Shoot metabolites of Lotus japonicus grown on 50 mM NaCl from germination

Lotus japonicus Gifu plants were grown in soil irrigated from germination onwards with nutrient solution containing 50 mM NaCl and harvested after 28 days. They are compared with unsalted plants. Shoot polar extracts were derivatized and profiled by gas chromatography–mass spectrometry.

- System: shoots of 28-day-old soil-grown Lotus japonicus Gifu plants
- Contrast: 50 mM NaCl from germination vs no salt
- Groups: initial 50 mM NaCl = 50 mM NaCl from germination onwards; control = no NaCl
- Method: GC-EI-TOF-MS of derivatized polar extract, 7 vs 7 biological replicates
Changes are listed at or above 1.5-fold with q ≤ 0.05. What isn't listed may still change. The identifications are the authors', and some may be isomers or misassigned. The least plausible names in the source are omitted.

Of 60 compounds tested, 6 were higher and 9 lower in “initial 50 mM NaCl” than in “control”.

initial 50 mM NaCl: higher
- Proline [8.9x, 7/7 agree]
- Serine [5.8x, 7/7 agree]
- Pipecolic acid [5x, 7/7 agree]
- 4-O-Methyl-myo-inositol [3.2x, 7/7 agree]
- Threonine [2.6x, 7/7 agree]
- Glycine [1.8x, 7/7 agree]

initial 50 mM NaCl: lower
- Malonic acid [4.6x, 7/7 agree]
- Malic acid [3.1x, 7/7 agree]
- Oxalic acid [2.7x, 4/4 agree]
- Phosphate [2.4x, 7/7 agree]
- 4-Hydroxycinnamic acid [2.2x, 7/7 agree]
- Succinic acid [2x, 7/7 agree]
- Fumaric acid [1.9x, 7/7 agree]
- Fructose [1.8x, 7/7 agree]
- Citric acid [1.7x, 7/7 agree]

Proline, serine, pipecolic acid, 4-O-methyl-myo-inositol, threonine and glycine increase. Malonic, malic, oxalic, succinic, fumaric and citric acids, together with phosphate and 4-hydroxycinnamic acid, decrease.